== TG 14:0_18:1_20:4 ==

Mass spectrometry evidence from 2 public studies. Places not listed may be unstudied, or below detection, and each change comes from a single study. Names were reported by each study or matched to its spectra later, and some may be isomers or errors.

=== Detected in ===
- blood plasma (Mus musculus)  1 study
- liver (Mus musculus)  1 study
- milk (Mus musculus)  1 study